Title: Anthranilic acid

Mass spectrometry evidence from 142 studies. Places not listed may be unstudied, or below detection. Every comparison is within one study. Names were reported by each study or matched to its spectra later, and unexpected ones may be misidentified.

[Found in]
blood serum (Mus musculus); 12 studies
blood plasma (Homo sapiens); 11 studies
feces (Mus musculus); 11 studies
feces (Homo sapiens); 10 studies
blood serum (Homo sapiens); 8 studies
urine (Homo sapiens); 4 studies
blood plasma (Mus musculus); 4 studies
blood serum (Rattus norvegicus); 3 studies
seed (Chenopodium quinoa); 2 studies
cecal contents (Gallus gallus); 2 studies
colon contents (Mus musculus); 2 studies
liver (Mus musculus); 2 studies
kidney (Mus musculus); 2 studies
blood serum (Sus scrofa); 2 studies
leaf (Triticum aestivum); 2 studies
salivary gland (Aedes aegypti); 1 study
cultured cells (Aeromonas veronii); 1 study
leaf (Amaranthus caudatus); 1 study
seed (Amaranthus caudatus); 1 study
leaf (Amaranthus cruentus); 1 study
seed (Amaranthus cruentus); 1 study
leaf (Amaranthus hypochondriacus); 1 study
seed (Amaranthus hypochondriacus); 1 study
rosette (Arabidopsis thaliana); 1 study
cell suspension culture (Arabidopsis thaliana); 1 study
cultured cells (Bacillus siamensis); 1 study
cultured cells (Bacteria); 1 study
jejunum (Bos grunniens); 1 study
jejunum (Bos grunniens with Escherichia coli); 1 study
jejunum (Bos grunniens with Escherichia coli with Pediococcus pentosaceus); 1 study
rumen fluid (Bos taurus); 1 study
blood serum (Bos taurus); 1 study
mesophyll cells (Brassica napus); 1 study
leaf (Camelina sativa); 1 study
leaf (Camellia sinensis); 1 study
cultured cells (Candida albicans); 1 study
cultured cells (Candida glabrata); 1 study
cultured cells (Chaetoceros affinis); 1 study
leaf (Chimonobambusa quadrangularis); 1 study
root (Cucurbita pepo); 1 study
synthetic cloud water microcosm (Dioszegia hungarica with Pseudomonas syringae with Pseudomonas graminis with Rhodococcus qingshengii); 1 study
cultured cells (Escherichia coli); 1 study
feces (Felis catus); 1 study
cultured cells (Gephyrocapsa oceanica); 1 study
colostrum (Homo sapiens); 1 study
breast tumor (Homo sapiens); 1 study
patient-derived xenograft tumor (Homo sapiens with Mus musculus); 1 study
SCC13 cells (Homo sapiens); 1 study
ascending aorta (Homo sapiens); 1 study
ISE6 cells (Ixodes scapularis); 1 study
ISE6 cells (Ixodes scapularis with Anaplasma phagocytophilum); 1 study
ISE6 cells (Ixodes scapularis with Borrelia burgdorferi); 1 study
ISE6 cells (Ixodes scapularis with Rickettsia buchneri); 1 study
cultured cells (Klebsiella pneumoniae); 1 study
cultured cells (Komagataella phaffii); 1 study
root (Medicago sativa); 1 study
leaf (Medicago sativa); 1 study
colon (Mus musculus); 1 study
intestinal contents (Mus musculus); 1 study
brain (Mus musculus); 1 study
J2 macrophages (Mus musculus); 1 study
J2 macrophages (Mus musculus with Cowpox virus); 1 study
fetal serum (Mus musculus); 1 study
leaf (Nicotiana tabacum); 1 study
grain (Oryza sativa); 1 study
blood plasma (Ovis aries); 1 study
colonic contents (Ovis aries); 1 study
mycelium (Penicillium italicum); 1 study
flower (Piper sarmentosum); 1 study
fruit (Piper sarmentosum); 1 study
cultured cells (Prymnesium polylepis); 1 study
liver (Rattus norvegicus); 1 study
cecal content (Rattus norvegicus); 1 study
urine (Rattus norvegicus); 1 study
blood plasma (Rattus norvegicus); 1 study
cultured cells (Saccharomyces cerevisiae); 1 study
cultured cells (Salmonella enterica); 1 study
leaf (Solanum tuberosum); 1 study
cultured cells (Staphylococcus aureus); 1 study
cultured cells (Streptomyces ambofaciens); 1 study
cultured cells (Streptomyces virginiae); 1 study
ileal contents (Sus scrofa); 1 study
fruiting body (Tremella fuciformis); 1 study
mycelium (Verticillium dahliae); 1 study
seed (Zea mays); 1 study
aerobic granular sludge (microbial community); 1 study
hindgut (microbial community with Apis mellifera); 1 study
in vitro gut microbiota fermentation (microbial community with Mus musculus); 1 study

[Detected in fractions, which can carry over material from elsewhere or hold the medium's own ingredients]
cultured cells, extracellular vesicles (Alicyclobacillus acidoterrestris); 1 study
cultured cells, culture medium (Aspergillus fumigatus); 1 study
cultured cells, extracellular vesicles (Bacillus subtilis); 1 study
cultured cells, culture medium (Bacillus subtilis); 1 study
culture medium (Escherichia coli); 1 study
cultured cells, culture medium (Lacticaseibacillus rhamnosus); 1 study
cultured cells, culture medium (Pseudarthrobacter oxydans); 1 study
cultured cells, culture medium (Saccharomyces cerevisiae); 1 study
cultured cells, culture medium (Sphingomonas montis); 1 study
cultured cells, culture medium (Staphylococcus epidermidis); 1 study
synthetic bacterial community culture, culture medium (microbial community); 1 study
gut microbiome culture, culture medium (microbial community); 1 study
coral reef seawater, dissolved fraction (microbial community); 1 study

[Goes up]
critical vs asymptomatic COVID-19, in serum of adult COVID-19 patients without major comorbidities: 2.5x (n=5)
fatal vs asymptomatic COVID-19, in serum of adult COVID-19 patients without major comorbidities: 3.2x (n=16)
liver cirrhosis vs healthy, in human blood serum: 1.6x (n=26)
DSS-induced colitis vs healthy control, in colon tissue of male C57BL/6 mice: 2.3x (n=6)
ASN2 deletion vs wild type, in Candida glabrata cells cultured in DMEM for 3 h: 2.1x (n=6)
nitrogen stress vs nutrient replete, in cultured cells of the haptophyte Prymnesium (Chrysochromulina) polylepis CCMP1757: 5.6x (n=3)
colonized with full BeeCom vs microbiota-deprived, in hindguts of gnotobiotic Apis mellifera carnica worker bees: 51x (n=10)
cultivar Emerald Tassels vs Coral Fountain, in leaves of 2-month-old greenhouse-grown Amaranthus caudatus plants: 1.6x (n=3)

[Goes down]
after maximal exercise vs at rest, sprinters, in venous blood serum of healthy adult men: 1.8x (n=8)
acid stress at pH 2.5 vs control at pH 4.0, in exosomes (extracellular vesicles) isolated from cultures of Alicyclobacillus acidoterrestris DSM 3922: 5x (n=4)
1 mM L-asparagine vs unsupplemented, both ASN2 deletion, in Candida glabrata cells cultured in DMEM for 3 h: 3.1x (n=6)
confrontation culture with fungal pathogen vs KH13 grown alone, in mycelium of Streptomyces strain KH13 (Streptomyces virginiae) scraped from CPDA plates: 2.5x (n=3)
infants vs their mothers, in human feces: 2.1x (n=65)
antibiotic treatment vs untreated, in feces of female C57BL/6J mice: 1.6x (n=8)
BeeCom lacking Bombilactobacillus vs full BeeCom, in hindguts of gnotobiotic Apis mellifera carnica worker bees: 2x (n=10)
Funneliformis mosseae inoculation vs non-inoculated, severe drought, in leaves of Chimonobambusa quadrangularis seedlings: 4.8x (n=3)